**Metabolite changes in a Pseudomonas protegens algU mutant under 400 mM NaCl**

AlgU is an extracytoplasmic-function sigma factor that drives the envelope stress response and alginate synthesis in pseudomonads. An algU mutant and the wild-type strain of Pseudomonas protegens were both grown in nutrient broth with 400 mM NaCl to early logarithmic phase. Washed cells were profiled by reverse-phase LC-MS in positive mode, comparing the mutant with the wild type.

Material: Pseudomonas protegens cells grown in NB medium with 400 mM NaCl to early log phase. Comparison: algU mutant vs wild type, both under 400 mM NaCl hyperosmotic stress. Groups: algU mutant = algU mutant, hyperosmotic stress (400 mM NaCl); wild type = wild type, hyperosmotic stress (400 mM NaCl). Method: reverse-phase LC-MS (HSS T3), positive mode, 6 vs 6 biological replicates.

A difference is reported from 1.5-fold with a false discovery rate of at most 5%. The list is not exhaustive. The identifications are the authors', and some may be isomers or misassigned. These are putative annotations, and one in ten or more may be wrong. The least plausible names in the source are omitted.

Of 30 compounds tested, 11 were higher and 8 lower in “algU mutant” than in “wild type”.

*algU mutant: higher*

| metabolite | fold | same direction in | q |
| --- | --- | --- | --- |
| Deoxycytidine | 6.5x | 6/6 | 3e-11 |
| Cytosine | 5.2x | 6/6 | 7e-11 |
| Citrulline | 4.8x | 6/6 | 8e-09 |
| UMP | 4x | 6/6 | 2e-10 |
| 5'-Methylthioadenosine | 3.2x | 6/6 | 1e-10 |
| Proline | 2.9x | 6/6 | 1e-09 |
| N2-Succinylornithine | 2.8x | 6/6 | 1e-09 |
| GMP | 2.8x | 6/6 | 6e-10 |
| Glutamic acid | 2x | 6/6 | 3e-07 |
| Val-Glu | 1.8x | 6/6 | 1e-06 |
| Ile-Leu | 1.7x | 6/6 | 5e-06 |

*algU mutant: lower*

| compound | fold | same direction in | q |
| --- | --- | --- | --- |
| LPE 16:1 | 4.5x | 6/6 | 5e-08 |
| Riboflavin | 4.1x | 6/6 | 5e-08 |
| LPE 18:1 | 3.6x | 6/6 | 2e-08 |
| LPE 16:0 | 2.2x | 6/6 | 4e-06 |
| Pro-Val | 2x | 6/6 | 2e-07 |
| Nicotinic acid | 2x | 6/6 | 1e-06 |
| NADH | 1.7x | 6/6 | 0.0005 |
| FAD | 1.7x | 6/6 | 6e-06 |

In the mutant, the nucleobase and nucleoside-related compounds deoxycytidine, cytosine, UMP and GMP are higher. So are proline, glutamic acid, citrulline and N2-succinylornithine, the last an intermediate of the arginine succinyltransferase pathway. Lysophosphatidylethanolamines and flavin- and NAD-related compounds (riboflavin, FAD, NADH, nicotinic acid) are lower in the mutant.